**LPC 18:1 (entries 1 to 205 of 617)**

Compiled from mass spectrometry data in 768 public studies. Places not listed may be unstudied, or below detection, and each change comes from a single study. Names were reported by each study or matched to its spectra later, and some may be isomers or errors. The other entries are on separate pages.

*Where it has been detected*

  blood serum (Homo sapiens) — 53 studies
  blood plasma (Homo sapiens) — 50 studies
  blood serum (Mus musculus) — 47 studies
  feces (Mus musculus) — 41 studies
  liver (Mus musculus) — 31 studies
  feces (Homo sapiens) — 29 studies
  blood serum (Rattus norvegicus) — 15 studies
  blood plasma (Mus musculus) — 14 studies
  cecal contents (Mus musculus) — 10 studies
  colon contents (Mus musculus) — 10 studies
  heart (Mus musculus) — 8 studies
  brain (Mus musculus) — 8 studies
  rumen fluid (Bos taurus) — 6 studies
  cultured cells (Saccharomyces cerevisiae) — 6 studies
  blood plasma (Bos taurus) — 5 studies
  gastrocnemius muscle (Mus musculus) — 5 studies
  colon (Mus musculus) — 5 studies
  blood plasma (Rattus norvegicus) — 5 studies
  cecal contents (Rattus norvegicus) — 5 studies
  liver (Rattus norvegicus) — 5 studies
  leaf (Arabidopsis thaliana) — 4 studies
  blood serum (Bos taurus) — 4 studies
  cecal contents (Gallus gallus) — 4 studies
  breast milk (Homo sapiens) — 4 studies
  blood serum (Sus scrofa) — 4 studies
  root (Arabidopsis thaliana) — 3 studies
  HEK293 cells (Homo sapiens) — 3 studies
  hippocampus (Mus musculus) — 3 studies
  longissimus dorsi muscle (Ovis aries) — 3 studies
  blood serum (Ovis aries) — 3 studies
  feces (Rattus norvegicus) — 3 studies
  shoot (Arabidopsis thaliana) — 2 studies
  leaf (Arabidopsis thaliana with Pseudomonas syringae) — 2 studies
  milk (Bos taurus) — 2 studies
  rectal contents (Bos taurus) — 2 studies
  cultured cells (Candida albicans) — 2 studies
  rumen fluid (Capra hircus) — 2 studies
  blood serum (Capra hircus) — 2 studies
  cultured cells (Chlorella sp.) — 2 studies
  intestinal contents (Cyprinus carpio) — 2 studies
  head (Drosophila melanogaster) — 2 studies
  root (Glycine max) — 2 studies
  HCT116 cells (Homo sapiens) — 2 studies
  blood (Homo sapiens) — 2 studies
  Huh7 cells (Homo sapiens) — 2 studies
  semen (Homo sapiens) — 2 studies
  colon (Homo sapiens) — 2 studies
  HepG2 cells (Homo sapiens) — 2 studies
  breast cancer cell lines (Homo sapiens) — 2 studies
  A549 cells (Homo sapiens) — 2 studies
  AGS cells (Homo sapiens) — 2 studies
  saliva (Homo sapiens) — 2 studies
  tear fluid (Homo sapiens) — 2 studies
  synovial fluid (Homo sapiens) — 2 studies
  blood plasma (Macaca mulatta with Plasmodium knowlesi) — 2 studies
  root (Medicago sativa) — 2 studies
  embryonic fibroblasts (Mus musculus) — 2 studies
  intestinal contents (Mus musculus) — 2 studies
  lung (Mus musculus) — 2 studies
  striatum (Mus musculus) — 2 studies
  tumor-associated macrophages (Mus musculus) — 2 studies
  RAW264.7 cells (Mus musculus) — 2 studies
  C2C12 cells (Mus musculus) — 2 studies
  kidney (Mus musculus) — 2 studies
  cerebral cortex (Mus musculus) — 2 studies
  quadriceps muscle (Mus musculus) — 2 studies
  bone marrow-derived macrophages (Mus musculus) — 2 studies
  grain (Oryza sativa) — 2 studies
  rumen fluid (Ovis aries) — 2 studies
  esophagus (Rattus norvegicus) — 2 studies
  leaf (Solanum tuberosum) — 2 studies
  biceps femoris muscle (Sus scrofa) — 2 studies
  feces (Sus scrofa) — 2 studies
  blood plasma (Sus scrofa) — 2 studies
  colon contents (Sus scrofa) — 2 studies
  bloodstream form (Trypanosoma brucei) — 2 studies
  leaf (Zea mays) — 2 studies
  coral fragment (Acropora digitifera) — 1 study
  intestinal contents (Acrossocheilus fasciatus) — 1 study
  salivary gland (Aedes aegypti) — 1 study
  seed (Amaranthus caudatus) — 1 study
  leaf (Amaranthus cruentus) — 1 study
  seed (Amaranthus cruentus) — 1 study
  leaf (Amaranthus hypochondriacus) — 1 study
  seed (Amaranthus hypochondriacus) — 1 study
  forelimb (Ambystoma mexicanum) — 1 study
  skin (Anas platyrhynchos) — 1 study
  feces (Andrias davidianus) — 1 study
  hindgut (Apis mellifera) — 1 study
  abdomen (Apis mellifera) — 1 study
  hemolymph (Apis mellifera) — 1 study
  liver (Aquarana catesbeiana) — 1 study
  seed (Arabidopsis thaliana) — 1 study
  leaf (Arabidopsis thaliana with Botrytis cinerea) — 1 study
  whole plant (Arabidopsis thaliana) — 1 study
  mycelium (Aspergillus fumigatus) — 1 study
  polyp (Aurelia coerulea) — 1 study
  polyp (Aurelia coerulea with Bacillus paramycoides) — 1 study
  fruiting body (Auricularia heimuer) — 1 study
  grain (Avena sativa) — 1 study
  brain (Bombus terrestris) — 1 study
  hemolymph (Bombus terrestris) — 1 study
  wing (Bombyx mori) — 1 study
  midgut (Bombyx mori) — 1 study
  whole organism (Bombyx mori) — 1 study
  Malpighian tubules (Bombyx mori) — 1 study
  whole larva (Bombyx mori) — 1 study
  liver (Bos grunniens) — 1 study
  rumen fluid (Bos grunniens) — 1 study
  milk (Bos grunniens) — 1 study
  jejunum (Bos grunniens) — 1 study
  jejunum (Bos grunniens with Escherichia coli) — 1 study
  jejunum (Bos grunniens with Escherichia coli with Pediococcus pentosaceus) — 1 study
  feces (Bos taurus) — 1 study
  jejunal contents (Bos taurus) — 1 study
  mammary epithelial cells (Bos taurus) — 1 study
  leaf (Bougainvillea spectabilis) — 1 study
  root (Brassica rapa) — 1 study
  milk (Bubalus bubalis) — 1 study
  young adult (Caenorhabditis elegans) — 1 study
  copepodite (Calanus helgolandicus with Calanus finmarchicus) — 1 study
  leaf (Camellia lanceoleosa) — 1 study
  root (Camellia lanceoleosa) — 1 study
  stem (Camellia lanceoleosa) — 1 study
  flower (Camellia lanceoleosa) — 1 study
  seed coat (Camellia lanceoleosa) — 1 study
  seed kernel (Camellia lanceoleosa) — 1 study
  leaf (Camellia sinensis) — 1 study
  tea infusion (Camellia sinensis) — 1 study
  milk (Camelus bactrianus) — 1 study
  cultured cells (Candida glabrata) — 1 study
  ovary (Canis lupus familiaris) — 1 study
  blood serum (Canis lupus familiaris) — 1 study
  blood plasma (Canis lupus familiaris) — 1 study
  liver (Canis lupus familiaris) — 1 study
  lung (Canis lupus familiaris) — 1 study
  lung (Canis lupus familiaris with Toxocara canis) — 1 study
  inflorescence (Cannabis sativa) — 1 study
  semen (Capra hircus) — 1 study
  rectal contents (Capra hircus) — 1 study
  milk (Capra hircus) — 1 study
  ovary (Capra hircus) — 1 study
  uterus (Capra hircus) — 1 study
  seed (Capsicum annuum) — 1 study
  shoot apical meristem (Carica papaya) — 1 study
  feces (Cervus elaphus) — 1 study
  antler tip mesenchyme (Cervus nippon) — 1 study
  cultured cells (Chaetoceros tenuissimus) — 1 study
  seed (Chenopodium album) — 1 study
  seed (Chenopodium formosanum) — 1 study
  seed (Chenopodium quinoa) — 1 study
  leaf (Chimonobambusa quadrangularis) — 1 study
  cultured cells (Chlorella) — 1 study
  cultured cells (Chromochloris zofingiensis) — 1 study
  plant-based burger (Cicer arietinum with Beta vulgaris with Daucus carota with Allium cepa with Allium sativum with Avena sativa with Manihot esculenta) — 1 study
  fruit pith (Citrus reticulata) — 1 study
  pistil (Clematis) — 1 study
  seed (Coffea arabica) — 1 study
  visceral mass (Corbicula fluminea) — 1 study
  cultured cells (Coscinodiscus granii) — 1 study
  cultured cells (Coscinodiscus granii with Lagenisma coscinodisci) — 1 study
  sperm (Crassostrea gigas) — 1 study
  CHO cells (Cricetulus griseus) — 1 study
  hindgut (Cyprinus carpio) — 1 study
  hindgut (Cyprinus carpio with Aeromonas hydrophila) — 1 study
  xylem (Dalbergia odorifera) — 1 study
  larva (Danio rerio) — 1 study
  intestine (Danio rerio) — 1 study
  kidney marrow (Danio rerio) — 1 study
  mycelium (Diaporthe nobilis with Bacillus velezensis) — 1 study
  tuber (Dioscorea polystachya) — 1 study
  bulbil (Dioscorea polystachya) — 1 study
  whole adult (Drosophila melanogaster) — 1 study
  carcass (Drosophila melanogaster) — 1 study
  whole body (Drosophila melanogaster) — 1 study
  gut (Eisenia fetida) — 1 study
  liver (Eleutheronema tetradactylum) — 1 study
  brain (Eleutheronema tetradactylum) — 1 study
  intestine (Eleutheronema tetradactylum) — 1 study
  milk (Equus caballus) — 1 study
  honey (Eriobotrya japonica) — 1 study
  hepatopancreas (Eriocheir sinensis) — 1 study
  blood serum (Felis catus) — 1 study
  feces (Felis catus) — 1 study
  root (Fragaria x ananassa) — 1 study
  fruit (Fragaria x ananassa) — 1 study
  fruit (Fragaria × ananassa) — 1 study
  lung (Gallus gallus) — 1 study
  lung (Gallus gallus with Avian orthoavulavirus 1) — 1 study
  blood plasma (Gallus gallus) — 1 study
  breast muscle (Gallus gallus) — 1 study
  cecum (Gallus gallus) — 1 study
  jejunal contents (Gallus gallus) — 1 study
  blood serum (Gallus gallus) — 1 study
  subcutaneous adipose tissue (Gallus gallus domesticus) — 1 study
  tuber (Gastrodia elata with Heyndrickxia coagulans) — 1 study
  mycelium (Glomerella cingulata) — 1 study
  seed (Glycine max) — 1 study
  cultured cells (Hannaella zeae) — 1 study
  peripheral blood mononuclear cells (Homo sapiens) — 1 study
  nasal cavity (Homo sapiens) — 1 study
  liver (Homo sapiens) — 1 study
  HONE-1 cells (Homo sapiens) — 1 study
  HL-60 cells (Homo sapiens) — 1 study
  T47D cells (Homo sapiens) — 1 study